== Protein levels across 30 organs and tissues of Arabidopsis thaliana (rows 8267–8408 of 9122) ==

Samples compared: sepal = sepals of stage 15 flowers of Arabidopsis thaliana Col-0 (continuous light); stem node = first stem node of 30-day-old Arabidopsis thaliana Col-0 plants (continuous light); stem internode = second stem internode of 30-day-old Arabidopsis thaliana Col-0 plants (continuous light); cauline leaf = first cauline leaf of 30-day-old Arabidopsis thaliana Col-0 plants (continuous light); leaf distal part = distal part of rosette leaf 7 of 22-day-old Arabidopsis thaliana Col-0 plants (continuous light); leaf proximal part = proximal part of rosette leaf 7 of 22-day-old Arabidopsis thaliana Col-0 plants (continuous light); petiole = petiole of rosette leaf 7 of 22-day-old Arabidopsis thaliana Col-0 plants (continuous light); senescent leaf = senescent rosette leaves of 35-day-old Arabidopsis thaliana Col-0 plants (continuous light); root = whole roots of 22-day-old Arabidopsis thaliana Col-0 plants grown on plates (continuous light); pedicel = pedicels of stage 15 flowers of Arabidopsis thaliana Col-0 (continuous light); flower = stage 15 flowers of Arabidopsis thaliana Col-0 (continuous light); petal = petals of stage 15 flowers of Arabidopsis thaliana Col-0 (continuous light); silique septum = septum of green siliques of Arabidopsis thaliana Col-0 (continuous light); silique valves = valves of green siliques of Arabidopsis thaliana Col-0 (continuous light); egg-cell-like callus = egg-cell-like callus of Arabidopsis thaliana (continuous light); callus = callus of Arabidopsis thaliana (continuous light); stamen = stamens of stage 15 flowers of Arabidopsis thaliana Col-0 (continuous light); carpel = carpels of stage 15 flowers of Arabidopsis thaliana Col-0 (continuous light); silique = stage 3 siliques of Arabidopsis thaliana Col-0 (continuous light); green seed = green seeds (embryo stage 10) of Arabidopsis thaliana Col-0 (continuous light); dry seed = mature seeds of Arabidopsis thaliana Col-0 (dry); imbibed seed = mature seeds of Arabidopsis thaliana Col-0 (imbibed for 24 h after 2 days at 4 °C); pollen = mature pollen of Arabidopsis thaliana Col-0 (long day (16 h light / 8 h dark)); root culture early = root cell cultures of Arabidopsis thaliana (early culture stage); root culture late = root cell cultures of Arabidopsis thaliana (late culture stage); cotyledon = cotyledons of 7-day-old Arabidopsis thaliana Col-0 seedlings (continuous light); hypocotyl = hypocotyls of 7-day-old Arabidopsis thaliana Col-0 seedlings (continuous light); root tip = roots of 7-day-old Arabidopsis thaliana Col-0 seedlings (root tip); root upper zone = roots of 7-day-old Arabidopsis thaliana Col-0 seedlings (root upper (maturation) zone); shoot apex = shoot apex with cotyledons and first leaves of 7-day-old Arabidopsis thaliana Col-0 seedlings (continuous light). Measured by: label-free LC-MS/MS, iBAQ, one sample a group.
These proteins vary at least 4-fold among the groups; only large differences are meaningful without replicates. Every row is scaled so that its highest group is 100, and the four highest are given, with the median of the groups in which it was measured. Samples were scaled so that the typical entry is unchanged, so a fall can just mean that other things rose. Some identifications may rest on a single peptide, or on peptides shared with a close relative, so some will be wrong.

- At5g55060 – Uncharacterized protein At5g55060 [AT5G55060] | pollen (100), stamen (14), flower (6), root culture late (5), median of 26 (1)
- At3g20230 – Ribosomal L18p/L5e family protein [AT3G20230] | cotyledon (100), shoot apex (95), leaf distal part (62), pedicel (35), median of 28 (8)
- At1g30890 – Integral membrane HRF1 family protein [AT1G30890] | pollen (100), stem internode (63), root tip (52), stem node (47), median of 30 (19)
- At2g42320 – Uncharacterized protein At2g42320 [AT2G42320] | leaf proximal part (100), hypocotyl (72), petiole (65), leaf distal part (47), median of 30 (14)
- At1g29120 – DUF676 domain-containing protein [AT1G29120] | pollen (100), stamen (26), cotyledon (23), shoot apex (14), median of 28 (5)
- At1g14270 – CAAX amino terminal protease family protein [AT1G14270] | cotyledon (100), cauline leaf (82), shoot apex (50), leaf proximal part (47), median of 29 (11)
- At1g72340 – Translation initiation factor eIF2B subunit alpha [AT1G72340] | imbibed seed (100), cotyledon (98), root culture early (81), shoot apex (76), median of 30 (47)
- At4g37300 – (thale cress) hypothetical protein [AT4G37300] | green seed (100), imbibed seed (57), stem internode (52), stem node (48), median of 28 (5)
- At1g67980 – Putative caffeoyl-CoA O-methyltransferase At1g67980 [Q9C9W3] | root culture late (100), egg-cell-like callus (86), senescent leaf (38), callus (26), median of 15 (3)
- RLT3 – Homeobox-DDT domain protein RLT3 [F4JRF5] | silique septum (100), stem node (46), silique valves (28), hypocotyl (26), median of 25 (3)
- WRKY75 – Probable WRKY transcription factor 75 [Q9FYA2] | leaf distal part (100), leaf proximal part (94), petiole (79), senescent leaf (65), median of 23 (10)
- TBL14 – Protein trichome birefringence-like 14 [Q0WPS0] | pollen (100), stamen (26), petal (25), stem node (22), median of 29 (11)
- At2g25420 – Transducin family protein / WD-40 repeat family protein [AT2G25420] | cauline leaf (100), green seed (3), stem internode (3), shoot apex (2), median of 28 (<1)
- PCO4 – Plant cysteine oxidase 4 [Q9SJI9] | root culture early (100), pollen (88), stamen (76), cotyledon (49), median of 30 (24)
- VPS52 – Vacuolar protein sorting-associated protein 52 A [Q94KD3] | pollen (100), egg-cell-like callus (81), dry seed (77), root culture late (72), median of 30 (51)
- SULTR3;3 – Probable sulfate transporter 3.3 [Q9SXS2] | sepal (100), senescent leaf (45), cotyledon (35), shoot apex (31), median of 25 (8)
- At1g16270 – Putative Ser/Thr protein kinase [AT1G16270] | pollen (100), root culture early (25), root upper zone (19), egg-cell-like callus (19), median of 30 (9)
- KIC – Calcium-binding protein KIC [Q9ZPX9] | senescent leaf (100), sepal (81), leaf proximal part (65), cauline leaf (51), median of 26 (15)
- PSI3 – Protein PSK SIMULATOR 3 [P0DO24] | cauline leaf (100), egg-cell-like callus (78), callus (35), senescent leaf (33), median of 30 (13)
- BPE – Transcription factor BPE [Q0JXE7] | petal (100), stamen (24), flower (17), imbibed seed (11), median of 21 (2)
- ADT1 – Arogenate dehydratase/prephenate dehydratase 1, chloroplastic [Q9SA96] | green seed (100), root culture late (91), root culture early (91), imbibed seed (79), median of 30 (34)
- RGL2 – DELLA protein RGL2 [Q8GXW1] | petal (100), stamen (53), pedicel (13), root upper zone (3), median of 14 (<1)
- GMI1 – Structural maintenance of chromosomes flexible hinge domain-containing protein GMI1 [F4KFS5] | egg-cell-like callus (100), root culture early (21), carpel (16), root culture late (13), median of 30 (2)
- LAMP1 – Probable glutamate carboxypeptidase LAMP1 [Q7Y228] | root (100), sepal (94), stem node (91), stamen (89), median of 30 (43)
- ATG16 – Autophagy-related protein 16 [Q6NNP0] | stamen (100), sepal (96), cauline leaf (63), silique valves (60), median of 30 (36)
- At1g73090 – Uncharacterized protein At1g73090 [AT1G73090] | leaf distal part (100), shoot apex (68), cotyledon (56), sepal (35), median of 28 (9)
- SYN4 – Sister chromatid cohesion 1 protein 4 [Q8W1Y0] | root culture late (100), callus (68), silique (60), carpel (59), median of 30 (29)
- RRL – Protein RETARDED ROOT GROWTH-LIKE [Q9FNB2] | root culture early (100), root culture late (75), pollen (49), egg-cell-like callus (40), median of 30 (6)
- At1g64300 – At1g64300/F15H21_13 [AT1G64300] | pollen (100), stem node (20), stamen (19), flower (12), median of 29 (5)
- IF3-1 – Translation initiation factor IF3-1, mitochondrial [Q6NLP2] | root culture early (100), root culture late (69), root upper zone (61), callus (42), median of 30 (20)
- VIP6 – Protein CTR9 homolog [B5X0I6] | egg-cell-like callus (100), root culture late (100), root culture early (91), callus (67), median of 30 (41)
- BRIX1-1 – Ribosome biogenesis protein BRX1 homolog 1 [Q9LE16] | root culture early (100), root culture late (55), callus (40), egg-cell-like callus (27), median of 28 (3)
- CLH2 – Chlorophyllase-2 [Q9M7I7] | green seed (100), dry seed (96), imbibed seed (94), stem node (16), median of 29 (5)
- At4g33110 – S-adenosyl-L-methionine-dependent methyltransferases superfamily protein [AT4G33110] | cotyledon (100), leaf distal part (68), shoot apex (63), sepal (61), median of 30 (24)
- SEU – Transcriptional corepressor SEUSS [Q8W234] | egg-cell-like callus (100), callus (89), root culture early (80), carpel (73), median of 30 (37)
- At1g35340 – ATP-dependent protease La (LON) domain protein [AT1G35340] | cotyledon (100), leaf distal part (86), leaf proximal part (69), shoot apex (59), median of 29 (6)
- NHX4 – Sodium/hydrogen exchanger 4 [Q8S397] | pollen (100), dry seed (37), imbibed seed (34), stamen (17), median of 16 (2)
- At1g04800 – At1g04800 [AT1G04800] | shoot apex (100), cotyledon (74), leaf distal part (61), cauline leaf (51), median of 24 (8)
- At5g15780 – Proline-rich protein [AT5G15780] | stamen (100), imbibed seed (45), pedicel (39), shoot apex (32), median of 21 (15)
- AT5G17900 | leaf proximal part (100), root culture late (98), egg-cell-like callus (97), root (81), median of 30 (27)
- At1g07970 – Cytochrome B561, amino-terminal protein [AT1G07970] | egg-cell-like callus (100), root culture late (74), root culture early (59), callus (57), median of 30 (21)
- KIN7G – Kinesin-like protein KIN-7G [F4J394] | imbibed seed (100), pollen (25), root upper zone (11), stamen (10), median of 29 (3)
- AHL9 – AT-hook motif nuclear-localized protein 9 [O80834] | dry seed (100), carpel (84), imbibed seed (73), green seed (68), median of 28 (22)
- CID4 – Polyadenylate-binding protein-interacting protein 4 [Q94AM9] | pollen (100), root culture early (94), root culture late (81), imbibed seed (74), median of 30 (39)
- MLN51 – Protein MLN51 homolog [Q93ZJ9] | dry seed (100), green seed (65), imbibed seed (61), shoot apex (22), median of 30 (11)
- At3g06040 – Ribosomal protein L12/ ATP-dependent Clp protease adaptor protein ClpS family protein [AT3G06040] | root culture early (100), carpel (72), silique (68), callus (63), median of 30 (25)
- At5g19540 – Thermosome subunit gamma [AT5G19540] | cotyledon (100), sepal (60), cauline leaf (52), shoot apex (40), median of 30 (7)
- BGLU8 – Beta-glucosidase 8 [Q67XN2] | senescent leaf (100), leaf proximal part (41), cauline leaf (39), leaf distal part (38), median of 26 (7)
- At1g71240 – Chromosome-partitioning protein, putative (DUF639) [AT1G71240] | sepal (100), root culture late (83), stamen (76), silique valves (73), median of 30 (10)
- At1g16810 – (thale cress) hypothetical protein [AT1G16810] | dry seed (100), silique (84), pedicel (70), root culture late (35), median of 30 (17)
- PLP4 – Patatin-like protein 4 [Q9FIY1] | egg-cell-like callus (100), callus (5), petiole (3), hypocotyl (2), median of 20 (<1)
- PBL36 – Serine/threonine-protein kinase PBL36 [F4J0D2] | sepal (100), senescent leaf (72), callus (22), root (21), median of 29 (11)
- AT5G23950 | senescent leaf (100), root upper zone (80), root tip (57), sepal (41), median of 17 (11)
- TPST – Protein-tyrosine sulfotransferase [Q3EDG5] | pollen (100), stamen (25), silique valves (16), carpel (15), median of 30 (9)
- NFYB7 – Nuclear transcription factor Y subunit B-7 [Q9SIT9] | pollen (100), stamen (18), sepal (3), stem internode (3), median of 8 (3)
- At1g13990 – AT4g27310/M4I22_120 [AT1G13990] | silique valves (100), sepal (64), silique septum (19), imbibed seed (17), median of 27 (5)
- OPT2 – Oligopeptide transporter 2 [O04514] | pollen (100), stamen (16), flower (4), green seed (2), median of 10 (2)
- LLG3 – GPI-anchored protein LLG3 [Q9M0I0] | pollen (100), stamen (13), flower (1), petal (<1), median of 5 (1)
- ESD4 – Ubiquitin-like-specific protease ESD4 [Q94F30] | pollen (100), dry seed (67), sepal (66), stamen (63), median of 30 (23)
- At5g58880 – LRR protein [AT5G58880] | pollen (100), cauline leaf (28), green seed (17), stamen (11), median of 25 (<1)
- AT4G17420 | imbibed seed (100), root upper zone (65), pollen (46), root (34), median of 30 (16)
- At3g24080 – KRR1 family protein [AT3G24080] | root culture early (100), root culture late (67), root tip (26), egg-cell-like callus (23), median of 30 (3)
- PUB62 – U-box domain-containing protein 62 [Q6DBN5] | senescent leaf (100), dry seed (67), imbibed seed (43), green seed (32), median of 30 (11)
- At2g31800 – Protein kinase domain-containing protein [AT2G31800] | pollen (100), stem internode (92), stem node (72), silique valves (59), median of 30 (21)
- SBT2.5 – Subtilisin-like protease SBT2.5 [O64481] | petal (100), pedicel (95), carpel (66), stamen (61), median of 29 (19)
- TPS9 – Probable alpha,alpha-trehalose-phosphate synthase [UDP-forming] 9 [Q9LRA7] | egg-cell-like callus (100), pollen (75), root upper zone (70), hypocotyl (69), median of 30 (28)
- SAE1A – SUMO-activating enzyme subunit 1A [Q8VY78] | egg-cell-like callus (100), callus (83), root culture early (81), root culture late (70), median of 30 (33)
- At1g33700 – Non-lysosomal glucosylceramidase [AT1G33700] | green seed (100), imbibed seed (25), root (16), stem internode (13), median of 26 (2)
- At2g46780 – RRM domain-containing protein [AT2G46780] | petal (100), root tip (83), silique (81), stamen (80), median of 30 (39)
- MED8 – Mediator of RNA polymerase II transcription subunit 8 [Q4V3C1] | root culture early (100), root culture late (62), callus (49), dry seed (41), median of 30 (26)
- GRDP1 – Glycine-rich domain-containing protein 1 [Q9ZQ47] | green seed (100), root tip (63), root upper zone (61), root (46), median of 30 (11)
- At5g58990 – 28S ribosomal S34 protein [AT5G58990] | pollen (100), root upper zone (2), root (2), imbibed seed (1), median of 5 (2)
- LPEAT1 – Lysophospholipid acyltransferase LPEAT1 [Q8L7R3] | pollen (100), leaf proximal part (89), green seed (80), silique septum (77), median of 30 (37)
- HOS1 – E3 ubiquitin-protein ligase HOS1 [Q84JU6] | egg-cell-like callus (100), root culture late (68), callus (68), root culture early (68), median of 30 (27)
- PMEI7 – Pectinesterase inhibitor 7 [Q9SB37] | root (100), root tip (96), root upper zone (83), callus (38), median of 26 (7)
- At1g02020 – Nitroreductase family protein [AT1G02020] | cauline leaf (100), silique valves (86), leaf distal part (71), dry seed (69), median of 30 (27)
- DMS3 – Protein DEFECTIVE IN MERISTEM SILENCING 3 [Q94A79] | green seed (100), carpel (73), root culture early (66), silique (58), median of 30 (12)
- PRK5 – Pollen receptor-like kinase 5 [Q9LPT1] | pollen (100), stamen (13), flower (2), leaf distal part (1), median of 21 (<1)
- At2g14378 – Prolamin-like domain-containing protein [AT2G14378] | silique (100), carpel (85), silique septum (66), flower (18), median of 14 (3)
- AT1G79070 | pollen (100), stem internode (66), green seed (59), carpel (50), median of 30 (36)
- At1g52080 – Protein CHUP1, chloroplastic [AT1G52080] | dry seed (100), root culture late (11), sepal (11), silique septum (10), median of 26 (1)
- At5g57370 – U4/U6.U5 small nuclear ribonucleoprotein 27kDa protein domain-containing protein [AT5G57370] | root culture early (100), egg-cell-like callus (82), callus (80), root culture late (75), median of 30 (23)
- VCC – Protein VASCULATURE COMPLEXITY AND CONNECTIVITY [Q9ZV57] | root culture early (100), callus (87), stem internode (54), carpel (37), median of 23 (14)
- GRIK2 – Serine/threonine-protein kinase GRIK2 [Q5HZ38] | pollen (100), stamen (53), senescent leaf (46), hypocotyl (37), median of 30 (25)
- At4g25180 – At4g25180 [AT4G25180] | egg-cell-like callus (100), green seed (81), root culture late (68), carpel (57), median of 29 (27)
- MORC5 – Protein MICRORCHIDIA 5 [F4K2G3] | egg-cell-like callus (100), pollen (14), dry seed (8), stamen (6), median of 16 (<1)
- At2g27500 – Glucan endo-1,3-beta-glucosidase 14 [Q9ZQG9] | senescent leaf (100), egg-cell-like callus (67), silique valves (54), sepal (53), median of 29 (17)
- TOR – Serine/threonine-protein kinase TOR [Q9FR53] | egg-cell-like callus (100), imbibed seed (83), dry seed (55), silique valves (51), median of 30 (33)
- ZHD5 – Zinc-finger homeodomain protein 5 [Q9FRL5] | carpel (100), shoot apex (61), flower (40), green seed (32), median of 17 (4)
- PGPP1 – Phosphatidylglycerophosphate phosphatase 1, chloroplastic/mitochondrial [Q9LXR9] | root culture early (100), shoot apex (43), pollen (42), root culture late (39), median of 30 (18)
- At1g11440 – At1g11440 [AT1G11440] | silique valves (100), silique septum (44), cauline leaf (43), sepal (26), median of 25 (9)
- ELP4 – Elongator complex protein 4 [Q9C778] | callus (100), egg-cell-like callus (98), imbibed seed (76), root culture early (72), median of 30 (39)
- PHOX3 – Protein PHOX3 [F4K487] | pollen (100), egg-cell-like callus (43), leaf distal part (35), leaf proximal part (29), median of 30 (17)
- GONST3 – GDP-mannose transporter GONST3 [Q9S845] | pollen (100), root culture early (85), root tip (42), silique (40), median of 29 (17)
- At5g05100 – (thale cress) hypothetical protein [AT5G05100] | root tip (100), pollen (68), egg-cell-like callus (64), root culture early (46), median of 30 (22)
- At3g51730 – Pulmonary surfactant-associated protein B [AT3G51730] | silique septum (100), pedicel (68), sepal (59), stamen (56), median of 20 (9)
- At2g46900 – AT2G46900 protein [AT2G46900] | pollen (100), dry seed (68), root culture late (65), imbibed seed (61), median of 30 (32)
- ANN6 – Annexin D6 [Q9LX08] | dry seed (100), imbibed seed (63), green seed (33), root culture early (14), median of 21 (<1)
- At2g15270 – PRKR-interacting protein 1 [AT2G15270] | root culture early (100), root culture late (79), dry seed (78), callus (74), median of 30 (28)
- At1g65810 – P-loop containing nucleoside triphosphate hydrolases superfamily protein [AT1G65810] | egg-cell-like callus (100), cotyledon (2), leaf proximal part (2), pollen (1), median of 27 (<1)
- UBC1 – Ubiquitin-conjugating enzyme E2 1 [P25865] | imbibed seed (100), green seed (98), callus (93), flower (82), median of 26 (42)
- At1g06440 – (thale cress) hypothetical protein [AT1G06440] | green seed (100), stem internode (64), leaf proximal part (63), root tip (61), median of 25 (32)
- NAC052 – NAC domain containing protein 52 [Q9SQY0] | imbibed seed (100), callus (95), dry seed (89), petal (83), median of 29 (41)
- CML24 – Calcium-binding protein CML24 [P25070] | root culture early (100), silique (48), egg-cell-like callus (42), carpel (38), median of 29 (18)
- KMS2 – Vacuole membrane protein KMS2 [F4I8Q7] | pollen (100), carpel (11), root tip (10), stamen (10), median of 25 (3)
- At5g45590 – (thale cress) hypothetical protein [AT5G45590] | root upper zone (100), root (43), callus (30), stem internode (28), median of 21 (6)
- At1g22180 – CRAL-TRIO domain-containing protein [AT1G22180] | root tip (100), petiole (98), leaf distal part (95), green seed (87), median of 30 (21)
- BSK8 – Serine/threonine-protein kinase BSK8 [Q9FHD7] | silique valves (100), cauline leaf (79), silique septum (70), stem internode (64), median of 30 (31)
- PAM68 – Protein PAM68, chloroplastic [O49668] | cotyledon (100), cauline leaf (91), leaf distal part (88), shoot apex (87), median of 28 (22)
- At5g17090 – Cystatin/monellin superfamily protein [AT5G17090] | root culture early (100), root culture late (68), pollen (65), hypocotyl (17), median of 20 (4)
- At1g15370 – Coatomer subunit zeta [AT1G15370] | leaf proximal part (100), pollen (94), petiole (94), stem internode (77), median of 30 (40)
- PUX9 – Plant UBX domain-containing protein 9 [Q4V3D3] | dry seed (100), green seed (77), imbibed seed (55), pollen (55), median of 30 (19)
- At2g32030 – Acyl-CoA N-acyltransferases (NAT) superfamily protein [AT2G32030] | green seed (100), egg-cell-like callus (38), senescent leaf (26), root (20), median of 27 (4)
- At2g23930 – Probable small nuclear ribonucleoprotein G [O82221] | root culture early (100), callus (91), root (90), leaf distal part (68), median of 28 (14)
- At5g58480 – Glucan endo-1,3-beta-glucosidase 9 [Q9FGH4] | imbibed seed (100), silique valves (53), dry seed (52), silique septum (49), median of 30 (19)
- At3g17740 – At3g17740 [AT3G17740] | senescent leaf (100), root culture late (38), root culture early (33), egg-cell-like callus (15), median of 30 (3)
- At3g01620 – Beta-1,4-N-acetylglucosaminyltransferase family protein [AT3G01620] | pollen (100), stamen (7), dry seed (5), flower (4), median of 13 (<1)
- MAN2 – Mannan endo-1,4-beta-mannosidase 2 [Q7Y223] | cotyledon (100), senescent leaf (71), pollen (69), stem internode (67), median of 29 (11)
- At2g21860 – At2g21860/F7D8.18 [AT2G21860] | cotyledon (100), leaf proximal part (79), leaf distal part (73), shoot apex (51), median of 29 (9)
- At5g42660 – TOD1/MUCI70 glycosyltransferase-like domain-containing protein [AT5G42660] | pollen (100), imbibed seed (63), green seed (54), silique valves (48), median of 30 (25)
- HMT-1 – Homocysteine S-methyltransferase 1 [Q9SDL7] | root culture early (100), green seed (52), stamen (19), root tip (15), median of 25 (4)
- ARO2 [AT5G66200] | cotyledon (100), egg-cell-like callus (100), leaf distal part (98), callus (97), median of 30 (58)
- HPAT3 – Hydroxyproline O-arabinosyltransferase 3 [Q9FY51] | pollen (100), root tip (74), green seed (66), root culture late (60), median of 30 (19)
- UGT72C1 – UDP-glycosyltransferase 72C1 [O23205] | carpel (100), flower (67), silique (27), stamen (21), median of 24 (2)
- At5g11730 – At5g11730 [AT5G11730] | root culture early (100), callus (59), root culture late (53), hypocotyl (47), median of 30 (27)
- STIPL1 – Septin and tuftelin-interacting protein 1 homolog 1 [Q9SHG6] | egg-cell-like callus (100), root culture late (67), pollen (57), root culture early (57), median of 30 (28)
- GMT1 – Glycosylinositol phosphorylceramide mannosyl transferase 1 [Q9LY62] | root upper zone (100), leaf distal part (74), silique valves (66), cauline leaf (66), median of 29 (36)
- SDH3-1 [AT5G09600] | senescent leaf (100), silique septum (47), root tip (46), root culture late (40), median of 26 (18)
- MAPR4 – Membrane-associated progesterone-binding protein 4 [Q2HIW2] | silique septum (100), senescent leaf (76), leaf proximal part (57), stem internode (47), median of 30 (23)
- At5g11600 – Uncharacterized protein At5g11600 [AT5G11600] | dry seed (100), senescent leaf (52), imbibed seed (44), pedicel (41), median of 29 (21)
- At1g30130 – At1g30130 [AT1G30130] | root tip (100), silique (71), root upper zone (70), petal (58), median of 30 (32)
- GDPD4 – Glycerophosphodiester phosphodiesterase GDPD4 [F4I8H8] | imbibed seed (100), senescent leaf (3), stem node (2), pollen (2), median of 24 (1)
- At1g05070 – At1g05070/T7A14_6 [AT1G05070] | silique (100), carpel (58), pedicel (51), green seed (48), median of 30 (26)
- At5g61310 – Probable cytochrome c oxidase subunit 5C-3 [Q9FLK2] | pollen (100), dry seed (49), egg-cell-like callus (41), imbibed seed (40), median of 30 (16)
- At1g55280 – DUF7755 domain-containing protein [AT1G55280] | silique valves (100), cauline leaf (63), senescent leaf (44), silique septum (43), median of 26 (8)
- At5g22320 – Leucine-rich repeat (LRR) family protein [AT5G22320] | root culture early (100), root culture late (98), egg-cell-like callus (96), callus (71), median of 30 (16)
- At2g23945 – Eukaryotic aspartyl protease family protein [AT2G23945] | pollen (100), stamen (19), flower (2), petal (1), median of 12 (<1)
- LURP1 – Protein LURP1 [Q9ZQR8] | senescent leaf (100), petiole (58), leaf distal part (58), leaf proximal part (55), median of 12 (2)
- PRS2 – Ribose-phosphate pyrophosphokinase 2, chloroplastic [Q42583] | root culture early (100), root culture late (92), egg-cell-like callus (87), pollen (78), median of 30 (21)
- AFPH2 – AFP homolog 2 [Q9SV55] | egg-cell-like callus (100), root culture late (83), callus (71), carpel (68), median of 30 (41)
- TMK1 – Receptor protein kinase TMK1 [P43298] | petal (100), leaf proximal part (97), stamen (87), leaf distal part (84), median of 28 (29)
- ZDP – Polynucleotide 3'-phosphatase ZDP [Q84JE8] | egg-cell-like callus (100), root culture late (96), root culture early (93), callus (69), median of 30 (18)